# Metabolites in the LB culture supernatant of enterotoxigenic Escherichia coli at mid-log phase

Enterotoxigenic Escherichia coli clinical isolates were grown in LB broth, a rich medium made from tryptone and yeast extract. After 3 h of growth, in mid-log phase, the cells were removed by centrifugation and the supernatant was extracted in hot aqueous ethanol. The extract was analysed by untargeted UPLC-MS. The supernatant mixes unused medium components with compounds that the bacteria released.

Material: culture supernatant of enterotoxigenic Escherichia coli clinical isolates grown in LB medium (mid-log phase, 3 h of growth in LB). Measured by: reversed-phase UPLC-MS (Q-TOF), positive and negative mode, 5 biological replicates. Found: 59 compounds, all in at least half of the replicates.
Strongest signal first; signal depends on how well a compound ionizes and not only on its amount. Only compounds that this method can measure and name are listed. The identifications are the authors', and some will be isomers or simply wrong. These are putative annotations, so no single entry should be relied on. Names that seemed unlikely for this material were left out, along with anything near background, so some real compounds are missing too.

Phenylalanine
Leucine
Glucose
Glutamic acid
Arginine
Cytidine
Pyroglutamic acid
Palmitoleic acid
Gly-Leu
Adenosine
Pantothenic acid
Glutathione disulfide
Succinic acid
Isoleucine
Methionine
Histidine
Valine
cAMP
GABA
UMP
Tryptophan
2-Hydroxyisocaproic acid
Serine
Guanosine
3-Methyl-2-oxovaleric acid
Inosine
5-Aminopentanoic acid — found in 3 of 5
Hypoxanthine
Diaminopimelic acid
Citrulline
Choline chloride
AMP
Guanine — found in 3 of 5
Asparagine
CMP
Nicotinic acid — found in 3 of 5
Malic acid
Cystine
Myristic acid
Proline
Glycine
Adenine
Lactic acid
4-Hydroxyphenyllactic acid
Alanine
Aspartic acid
5-Methyluridine
Cytosine
Uracil — found in 3 of 5
Biotin
Orotic acid — found in 3 of 5
Spermidine — found in 3 of 5
FMN
Thymine
Glucose 1-phosphate
FAD
Cysteine
Carbamoylaspartic acid
Betaine — found in 3 of 5

Amino acids from the tryptone-based medium, above all phenylalanine and leucine, dominate the list together with glucose and glutamate. Much of the signal therefore reflects LB ingredients rather than bacterial products. Intensities depend on ionization, so ranks do not indicate relative amounts. The replicates are repeat cultures of two isolates, not five independent strains.